== Heptanoic acid ==

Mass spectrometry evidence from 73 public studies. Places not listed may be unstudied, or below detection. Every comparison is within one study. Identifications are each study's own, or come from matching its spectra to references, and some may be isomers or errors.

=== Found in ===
• blood plasma (Homo sapiens): 12 studies
• feces (Homo sapiens): 10 studies
• blood serum (Mus musculus): 7 studies
• feces (Mus musculus): 7 studies
• blood serum (Homo sapiens): 6 studies
• rumen fluid (Bos taurus): 2 studies
• breast milk (Homo sapiens): 2 studies
• liver (Mus musculus): 2 studies
• blood plasma (Mus musculus): 2 studies
• cecal content (Rattus norvegicus): 2 studies
• blood serum (Sus scrofa): 2 studies
• cultured cells (Alexandrium sp.): 1 study
• cultured cells (Amphidinium sp.): 1 study
• blood serum (Bos taurus): 1 study
• cultured cells (Chaetoceros sp.): 1 study
• cultured cells (Ditylum sp.): 1 study
• cultured cells (Dunaliella sp.): 1 study
• cultured cells (Emiliania huxleyi): 1 study
• feces (Felis catus): 1 study
• saliva (Homo sapiens): 1 study
• colostrum (Homo sapiens): 1 study
• patient-derived xenograft tumor (Homo sapiens with Mus musculus): 1 study
• breast tumor (Homo sapiens): 1 study
• meconium (Homo sapiens): 1 study
• leukocytes (Homo sapiens): 1 study
• beer residue (Hordeum vulgare with Triticum dicoccon): 1 study
• ISE6 cells (Ixodes scapularis): 1 study
• ISE6 cells (Ixodes scapularis with Anaplasma phagocytophilum): 1 study
• ISE6 cells (Ixodes scapularis with Borrelia burgdorferi): 1 study
• ISE6 cells (Ixodes scapularis with Rickettsia buchneri): 1 study
• colon (Macaca fascicularis): 1 study
• feces (Mus musculus with Chlamydia muridarum): 1 study
• colon contents (Mus musculus): 1 study
• cecal contents (Mus musculus): 1 study
• gut contents (Mus musculus): 1 study
• lens fiber cells (Mus musculus): 1 study
• fetal serum (Mus musculus): 1 study
• cerebral cortex (Mus musculus): 1 study
• heart (Mus musculus): 1 study
• longissimus dorsi muscle (Oryctolagus cuniculus): 1 study
• rumen fluid (Ovis aries): 1 study
• colonic contents (Ovis aries): 1 study
• cheese (Ovis aries with Penicillium roqueforti): 1 study
• cultured cells (Phaeodactylum tricornutum): 1 study
• cultured cells (Prymnesium sp.): 1 study
• blood serum (Rattus norvegicus): 1 study
• intestinal contents (Rattus norvegicus): 1 study
• cultured cells (Synechococcus sp.): 1 study
• cultured cells (Thalassiosira sp.): 1 study
• wine (Vitis vinifera with Saccharomyces cerevisiae with Torulaspora delbrueckii with Lachancea thermotolerans with Pichia kluyveri with Metschnikowia pulcherrima with Starmerella bacillaris with Kazachstania aerobia): 1 study
• supragingival dental plaque (microbial community with Homo sapiens): 1 study

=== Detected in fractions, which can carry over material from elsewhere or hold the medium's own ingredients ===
• cultured cells, culture medium (Enterococcus faecalis): 1 study
• cultured cells, culture medium (Klebsiella aerogenes): 1 study
• cultured cells, culture medium (Morganella morganii): 1 study
• cultured cells, culture medium (Proteus mirabilis): 1 study
• cultured cells, culture medium (Providencia stuartii): 1 study
• cultured cells, culture medium (Staphylococcus aureus): 1 study

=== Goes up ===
• lactating cows vs heifers, both under normal conditions [blood serum of Holstein dairy cattle]: 3.3x (n=6)
• ErbB2 knock-in plus ERRα knockout vs wild type [hearts of 15-week-old male FVB mice]: 2.1x (n=8)
• lactating cows vs growing heifers, normal period [rumen fluid of lactating Holstein cows vs rumen fluid of Holstein growing heifers]: 3.6x (n=6)

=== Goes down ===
• paeonol 100 mg/kg vs vehicle, both with 3% DSS colitis [feces of male BALB/c mice]: 2.6x (n=8)
• sulfasalazine 500 mg/kg vs vehicle, both with 3% DSS colitis [feces of male BALB/c mice]: 2.9x (n=8)
• inflammatory bowel disease vs healthy controls [human feces]: 1.6x (n=43)